Phe-Val

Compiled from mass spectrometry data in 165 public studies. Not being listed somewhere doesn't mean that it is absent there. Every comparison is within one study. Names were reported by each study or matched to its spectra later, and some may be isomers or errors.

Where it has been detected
- feces (Mus musculus)	26 studies
- feces (Homo sapiens)	24 studies
- cecal contents (Mus musculus)	5 studies
- colon contents (Mus musculus)	5 studies
- liver (Mus musculus)	5 studies
- leaf (Arabidopsis thaliana)	3 studies
- saliva (Homo sapiens)	3 studies
- blood serum (Homo sapiens)	3 studies
- blood serum (Mus musculus)	3 studies
- leaf (Arabidopsis thaliana with Pseudomonas syringae)	2 studies
- intestinal contents (Larimichthys crocea)	2 studies
- tumor-associated macrophages (Mus musculus)	2 studies
- hippocampus (Mus musculus)	2 studies
- colon (Mus musculus)	2 studies
- feces (Rattus norvegicus)	2 studies
- liver (Rattus norvegicus)	2 studies
- forest soil (microbial community)	2 studies
- intestinal contents (Acrossocheilus fasciatus)	1 study
- salivary gland (Aedes aegypti)	1 study
- cultured cells (Alexandrium pacificum)	1 study
- feces (Andrias davidianus)	1 study
- abdomen (Apis mellifera)	1 study
- leaf (Arabidopsis thaliana with Botrytis cinerea)	1 study
- fruiting body (Auricularia heimuer)	1 study
- midgut (Bombyx mori)	1 study
- jejunum (Bos grunniens)	1 study
- jejunum (Bos grunniens with Escherichia coli)	1 study
- jejunum (Bos grunniens with Escherichia coli with Pediococcus pentosaceus)	1 study
- rumen fluid (Bos taurus)	1 study
- jejunal contents (Bos taurus)	1 study
- feces (Bos taurus)	1 study
- rumen fluid (Capra hircus)	1 study
- seed (Chenopodium album)	1 study
- seed (Chenopodium formosanum)	1 study
- seed (Chenopodium quinoa)	1 study
- cultured cells (Chlorella sp.)	1 study
- pistil (Clematis)	1 study
- CHO cells (Cricetulus griseus)	1 study
- intestine (Ctenopharyngodon idella)	1 study
- intestinal contents (Cyprinus carpio)	1 study
- gut (Eisenia fetida)	1 study
- cultured cells (Enterococcus faecalis)	1 study
- cultured cells (Escherichia coli)	1 study
- cecal contents (Gallus gallus)	1 study
- cultured cells (Hannaella zeae)	1 study
- colorectal tumor (Homo sapiens)	1 study
- HepG2 cells (Homo sapiens)	1 study
- bronchoalveolar lavage fluid (Homo sapiens with Mycoplasma pneumoniae)	1 study
- HCT116 cells (Homo sapiens)	1 study
- blood plasma (Homo sapiens)	1 study
- HEK293 cells (Homo sapiens)	1 study
- diabetic foot ulcer (Homo sapiens with Staphylococcus aureus)	1 study
- AGS cells (Homo sapiens)	1 study
- breast milk (Homo sapiens)	1 study
- skin fibroblasts (Homo sapiens)	1 study
- colorectum (Homo sapiens)	1 study
- cultured cells (Klebsiella pneumoniae)	1 study
- flower bud (Malus domestica)	1 study
- intestinal contents (Micropterus salmoides)	1 study
- feces (Mus musculus with Rhizopus microsporus)	1 study
- hepatocellular carcinoma (Mus musculus)	1 study
- intestinal contents (Mus musculus)	1 study
- brain (Mus musculus)	1 study
- subcutaneous adipose tissue (Mus musculus)	1 study
- stomach (Mus musculus)	1 study
- NIH-3T3 cells (Mus musculus)	1 study
- bone marrow-derived macrophages (Mus musculus)	1 study
- root (Nicotiana tabacum)	1 study
- leaf (Nicotiana tabacum)	1 study
- longissimus dorsi muscle (Oryctolagus cuniculus)	1 study
- rumen fluid (Ovis aries)	1 study
- colonic contents (Ovis aries)	1 study
- feces (Ovis aries)	1 study
- longissimus dorsi muscle (Ovis aries)	1 study
- rhizome (Paris fargesii)	1 study
- rhizome (Paris forrestii)	1 study
- rhizome (Paris polyphylla)	1 study
- rhizome (Paris polyphylla var. yunnanensis)	1 study
- cultured cells (Pasteurella multocida)	1 study
- pod (Phaseolus vulgaris)	1 study
- leaf (Plantago lanceolata)	1 study
- cecal contents (Rattus norvegicus)	1 study
- colon (Rattus norvegicus)	1 study
- esophagus (Rattus norvegicus)	1 study
- feces (Rhinolophus ferrumequinum)	1 study
- shoot (Secale cereale)	1 study
- midgut (Sesamia inferens)	1 study
- intestinal contents (Siniperca chuatsi)	1 study
- colon contents (Sus scrofa)	1 study
- jejunum (Sus scrofa)	1 study
- leaf (Triticum aestivum)	1 study
- fermented vegetable (microbial community with Brassica napus with Allium chrysanthum)	1 study

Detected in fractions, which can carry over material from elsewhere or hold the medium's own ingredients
- cultured cells, culture medium (Saccharomyces cerevisiae)	2 studies
- cultured cells, culture medium (Akkermansia muciniphila)	1 study
- root exudate, root exudates (Arabidopsis thaliana)	1 study
- cultured cells, culture medium (Enterococcus faecium)	1 study
- root, root exudates (Glycine max)	1 study
- gastric cancer organoids, culture medium (Homo sapiens)	1 study
- Caco-2 cells, culture medium (Homo sapiens)	1 study
- hepatocytes, culture medium (Homo sapiens)	1 study
- cultured cells, culture medium (Lacticaseibacillus rhamnosus)	1 study
- leaf apoplast, apoplastic fluid (Lactuca sativa with Escherichia coli)	1 study
- leaf surface, surface exudates (Lactuca sativa with Escherichia coli)	1 study
- cultured cells, culture medium (Limosilactobacillus fermentum)	1 study
- cultured cells, culture medium (Rhizopus microsporus)	1 study
- cultured cells, extracellular vesicles (Shewanella oneidensis)	1 study
- cultured cells, culture medium (Weissella confusa)	1 study

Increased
- lethal-dose etomidate vs control, in brain tissue (cerebellum and olfactory bulbs removed) of mice: 2.8x (n=5)
- uric acid (6400 µmol/L, 48 h) vs MRS medium alone, in conditioned MRS medium of Lacticaseibacillus rhamnosus M2b cultures: 2.6x (n=6)
- high-fat diet vs control diet, in feces of mice: 2.5x (n=3)
- fermentation day 5 vs day 0, in Huang Suan fermented vegetable made from young rapeseed pods and Allium chrysanthum: 2.1x (n=3)
- fermentation day 10 vs day 0, in Huang Suan fermented vegetable made from young rapeseed pods and Allium chrysanthum: 1.7x (n=3)
- fermentation day 15 vs day 0, in Huang Suan fermented vegetable made from young rapeseed pods and Allium chrysanthum: 2.5x (n=3)
- fermentation day 20 vs day 0, in Huang Suan fermented vegetable made from young rapeseed pods and Allium chrysanthum: 2.2x (n=3)
- calcium and magnesium deficiency vs complete Hoagland's solution, in leaves (7th leaf, midrib removed, at flower budding) of cigar tobacco Nicotiana tabacum cultivar Haiyan 101: 1.6x (n=6)
- P. syringae DC3000 vs mock (72 h), wild type Col-0, in leaves of 5-week-old Arabidopsis thaliana plants (Col-0 background): 1.6x (n=4)
- P. syringae DC3000 vs mock (72 h), med16 mutant, in leaves of 5-week-old Arabidopsis thaliana plants (Col-0 background): 4.7x (n=4)
- P. syringae DC3000 vs mock (72 h), med18 mutant, in leaves of 5-week-old Arabidopsis thaliana plants (Col-0 background): 1.6x (n=4)
- P. syringae DC3000 vs mock (72 h), cdk8 mutant, in leaves of 5-week-old Arabidopsis thaliana plants (Col-0 background): 2.5x (n=4); this study has 3 more such comparisons
- chemical plus bio-organic fertilizer vs chemical fertilizer alone, in roots of Nicotiana tabacum plants grown in rhizoboxes: 4.3x (n=3)
- chemical plus organic fertilizer vs chemical fertilizer alone, in roots of Nicotiana tabacum plants grown in rhizoboxes: 3.5x (n=3)

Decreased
- 6400 µmol/L uric acid (48 h) vs plain MRS medium, in conditioned MRS culture medium of Limosilactobacillus fermentum strain M5e grown anaerobically: 2.4x (n=3)
- Weissella confusa-conditioned medium vs fresh YPDM, in culture supernatant of Saccharomyces cerevisiae F23: 4.3x (n=3)
- after vs before S. cerevisiae F23 cultivation in Weissella-conditioned medium, in culture supernatant of Saccharomyces cerevisiae F23 vs culture supernatant of Weissella confusa AR1038 grown in YPDM, filter-sterilized: 41x (n=3)
- post-cholecystectomy diarrhea vs healthy, in human stool: 2.5x (n=17)
- cefaclor exposure vs no antibiotic, in feces of male C57BL/6J mice: 1.7x (n=10)
- Hypsizygus marmoreus vs none, both on a high-fat diet, in feces of mice: 3.2x (n=5)
- phenanthrene-9,10-dione (2 h) vs DMSO vehicle, in human Hep-G2 hepatoblastoma cells: 1.9x (n=4)